**Metabolites in cecal contents of saline-gavaged male Sprague Dawley rats**

Cecal contents were collected from male Sprague Dawley rats that had been gavaged with normal saline twice daily for 28 days on a regular chow diet. These animals were the control arm of a study comparing not-from-concentrate orange juice with a sugar-sweetened fruity beverage. Cecal contents mix undigested diet, host secretions and products of the dense gut microbial community, and were profiled by untargeted reversed-phase LC-MS in positive ion mode.

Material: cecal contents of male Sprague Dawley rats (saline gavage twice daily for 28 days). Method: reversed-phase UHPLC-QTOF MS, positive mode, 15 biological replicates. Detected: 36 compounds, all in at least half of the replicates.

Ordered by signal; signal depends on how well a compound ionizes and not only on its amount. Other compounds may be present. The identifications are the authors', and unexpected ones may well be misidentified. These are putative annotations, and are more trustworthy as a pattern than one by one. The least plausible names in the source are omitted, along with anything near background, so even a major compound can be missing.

rank	compound
1	Hypoxanthine
2	Isoleucine
3	Phenylalanine
4	Xanthine
5	Tyrosine
6	Proline
7	Glutamic acid
8	Lysine
9	Methionine
10	5-Aminopentanoic acid
11	Tryptophan
12	Arginine
13	Indole-3-carboxylic acid
14	Uracil
15	Spermidine
16	Choline
17	Citrulline
18	N8-Acetylspermidine
19	4-Aminovaleric acid betaine
20	5-Hydroxyindoleacetic acid
21	Ferulic acid
22	Alanine
23	Threonine
24	Glu-Ile
25	Indole-3-propionic acid
26	Val-Val
27	Indole-3-acetic acid
28	Histidine
29	Val-Phe
30	Ornithine
31	Serine
32	Phenethylamine
33	Creatinine
34	Inosine
35	Glu-Tyr
36	Glycine

Free amino acids and the purine bases hypoxanthine and xanthine make up most of the top of the list. Several compounds typical of bacterial metabolism are also detected, including the tryptophan-derived indoles indole-3-propionic acid, indole-3-acetic acid and indole-3-carboxylic acid, the lysine breakdown product 5-aminopentanoic acid, and the polyamines spermidine and N8-acetylspermidine. Ferulic acid most likely comes from plant material in the chow.